# 11beta-Hydroxyandrosterone 3-glucuronide

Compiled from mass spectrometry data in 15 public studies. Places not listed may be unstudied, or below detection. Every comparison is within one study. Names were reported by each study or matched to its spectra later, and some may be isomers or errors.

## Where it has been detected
  blood plasma (Homo sapiens); 8 studies
  blood serum (Homo sapiens); 5 studies
  urine (Homo sapiens); 2 studies
  blood serum (Sus scrofa); 1 study

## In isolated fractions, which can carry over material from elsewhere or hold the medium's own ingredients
  urine, extracellular vesicles (Homo sapiens); 1 study

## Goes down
  endurance athletes vs untrained men, at rest, in venous blood serum of healthy adult men: 2.1× (n=7)